Title: PC 18:1_18:2

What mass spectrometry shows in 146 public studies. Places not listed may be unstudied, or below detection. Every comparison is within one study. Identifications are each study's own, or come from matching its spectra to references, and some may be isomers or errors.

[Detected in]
blood serum (Mus musculus); 11 studies
blood serum (Homo sapiens); 9 studies
liver (Mus musculus); 8 studies
blood plasma (Homo sapiens); 4 studies
heart (Mus musculus); 4 studies
HCT116 cells (Homo sapiens); 3 studies
blood serum (Rattus norvegicus); 3 studies
cultured cells (Candida albicans); 2 studies
blood serum (Capra hircus); 2 studies
breast milk (Homo sapiens); 2 studies
cecal contents (Mus musculus); 2 studies
hippocampus (Mus musculus); 2 studies
blood plasma (Mus musculus); 2 studies
skin (Mus musculus); 2 studies
whole organism (Aphis gossypii); 1 study
brain (Apis mellifera); 1 study
seed (Arabidopsis thaliana); 1 study
shoot (Arabidopsis thaliana); 1 study
fruiting body (Auricularia heimuer); 1 study
coelomic fluid (Azumapecten farreri); 1 study
blood serum (Bos taurus); 1 study
whole organism (Caenorhabditis elegans); 1 study
blood plasma (Capra hircus); 1 study
uterus (Capra hircus); 1 study
oocytes (Crassostrea gigas); 1 study
kidney marrow (Danio rerio); 1 study
whole adult (Drosophila melanogaster); 1 study
head (Drosophila melanogaster); 1 study
whole body (Drosophila melanogaster); 1 study
cultured cells (Emiliania huxleyi); 1 study
cultured cells (Emiliania huxleyi with Emiliania huxleyi virus); 1 study
blood serum (Felis catus); 1 study
blood plasma (Gallus gallus); 1 study
blood plasma (Gallus gallus with Mycoplasma synoviae); 1 study
cecal contents (Gallus gallus); 1 study
subcutaneous adipose tissue (Gallus gallus domesticus); 1 study
blood (Homo sapiens); 1 study
liver (Homo sapiens); 1 study
bronchoalveolar lavage fluid (Homo sapiens with Mycoplasma pneumoniae); 1 study
HEK293T cells (Homo sapiens); 1 study
seminal plasma (Homo sapiens); 1 study
iPSC-derived brain organoids (Homo sapiens); 1 study
colorectal tumor (Homo sapiens); 1 study
breast cancer xenograft (Homo sapiens with Mus musculus); 1 study
breast cancer xenograft (Homo sapiens with Mus musculus with Gallus gallus); 1 study
DLD-1 cells (Homo sapiens); 1 study
LIM1215 cells (Homo sapiens); 1 study
diabetic foot ulcer (Homo sapiens with Staphylococcus aureus); 1 study
HEC-1-B cells (Homo sapiens); 1 study
skin fibroblasts (Homo sapiens); 1 study
platelets (Homo sapiens); 1 study
N/TERT-1 cells (Homo sapiens); 1 study
glioma cells (Homo sapiens); 1 study
kidney (Homo sapiens); 1 study
cortical organoids (Homo sapiens); 1 study
SH-SY5Y cells (Homo sapiens); 1 study
breast (Homo sapiens); 1 study
bronchial epithelial lining fluid (Homo sapiens); 1 study
sputum (Homo sapiens); 1 study
Ramos cells (Homo sapiens); 1 study
saliva (Homo sapiens); 1 study
urine (Homo sapiens); 1 study
feces (Homo sapiens); 1 study
red blood cells (Homo sapiens); 1 study
gingiva (Homo sapiens); 1 study
activated T cells (Homo sapiens); 1 study
OVCAR-8 cells (Homo sapiens); 1 study
cerebral cortex (Homo sapiens); 1 study
corpus callosum (Homo sapiens); 1 study
PANC-1 cells (Homo sapiens); 1 study
SW1990 cells (Homo sapiens); 1 study
breast cancer cell lines (Homo sapiens); 1 study
larva (Lysiphlebia japonica); 1 study
pupa (Lysiphlebia japonica); 1 study
hepatopancreas (Macrobrachium rosenbergii); 1 study
seed (Medicago truncatula); 1 study
gastrocnemius muscle (Mus musculus); 1 study
embryonic fibroblasts (Mus musculus); 1 study
EO771 cells (Mus musculus); 1 study
cancer-associated adipocytes (Mus musculus); 1 study
RAW264.7 cells (Mus musculus); 1 study
skin wound (Mus musculus); 1 study
C2C12 cells (Mus musculus); 1 study
milk (Mus musculus); 1 study
feces (Mus musculus); 1 study
subcutaneous adipose tissue (Mus musculus); 1 study
colonic contents (Mus musculus); 1 study
epididymal white adipose tissue (Mus musculus); 1 study
skeletal muscle (Mus musculus); 1 study
visceral white adipose tissue (Mus musculus); 1 study
CD8-positive T cells (Mus musculus); 1 study
embryonic stem cells (Mus musculus); 1 study
kidney (Mus musculus); 1 study
bone marrow-derived megakaryocytes (Mus musculus); 1 study
megakaryocytes (Mus musculus); 1 study
macrophages (Mus musculus); 1 study
retina (Mus musculus); 1 study
colon contents (Mus musculus); 1 study
colon contents (Mus musculus with Trichinella spiralis); 1 study
leaf (Nicotiana tabacum with Bacillus velezensis); 1 study
blood plasma (Ovis aries); 1 study
skeletal muscle satellite cells (Ovis aries); 1 study
left ventricle (Papio anubis); 1 study
mycelium (Penicillium italicum); 1 study
cecal content (Rattus norvegicus); 1 study
myocardium (Rattus norvegicus); 1 study
cardiomyocytes (Rattus norvegicus); 1 study
intestinal contents (Salmo salar); 1 study
blood plasma (Sus scrofa); 1 study
backfat (Sus scrofa); 1 study
heart (Sus scrofa); 1 study
liver (Sus scrofa); 1 study
blood serum (Sus scrofa); 1 study
pupa (Telenomus remus); 1 study
larva (Thitarodes xiaojinensis); 1 study
larva (Thitarodes xiaojinensis with Ophiocordyceps sinensis); 1 study
anther (Triticum aestivum); 1 study
bloodstream form (Trypanosoma brucei); 1 study
blubber (Tursiops truncatus); 1 study
berry (Vitis vinifera); 1 study

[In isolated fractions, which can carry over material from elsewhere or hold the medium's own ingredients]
cultured cells, culture medium (Acinetobacter lwoffii); 1 study
retina, photoreceptor outer segments (Danio rerio); 1 study
flight muscle, mitochondria (Drosophila melanogaster); 1 study
Huh7 cells, Golgi apparatus (Homo sapiens); 1 study
Ect1/E6E7 cells, culture medium (Homo sapiens); 1 study
Ect1/E6E7 cells, culture medium (Homo sapiens with Acinetobacter lwoffii); 1 study
adipocytes, culture medium (Homo sapiens); 1 study
brain, synaptic vesicles (Mus musculus); 1 study

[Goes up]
Zadoks stage 69 vs stage 60 [anthers of wheat (Triticum aestivum)]: 1.8× (n=6)
transplant recipients at acute GvHD onset vs healthy sibling donors [EDTA blood plasma of adults]: 1.6× (n=12)
chick CAM engraftment vs ex vivo slice culture, day 9 [human primary triple-negative breast cancer patient-derived xenograft tumour tissue]: 1.9× (n=3)
48 h activation vs naive (0 h) [splenic CD8+ T cells from 8-week-old C57BL/6J mice, cultured in vitro]: 2.1× (n=3)
four weeks of swimming exercise vs sedentary [heart tissue of C57BL/6J mice]: 1.5× (n=5)
pupae vs 3-day-old larvae [whole bodies of the parasitoid wasp Lysiphlebia japonica dissected from cotton-melon aphids]: 2.1× (n=6)
oxygen-induced retinopathy vs normal development, postnatal day 17 [retinas of C57BL/6J mouse pups]: 1.7× (n=6)

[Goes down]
co-culture with A. lwoffii vs cells alone (18 h) [culture medium of human ECT1/E6E7 cervical epithelial cells co-cultured with Acinetobacter lwoffii vs culture medium of human ECT1/E6E7 cervical epithelial cells]: 4× (n=6)
high-fat diet vs standard diet, NQO1 transgenic [liver of adult male C57BL/6J mice]: 1.5× (n=5)
oxygen-induced retinopathy vs normal development, postnatal day 12 [retinas of C57BL/6J mouse pups]: 2× (n=6)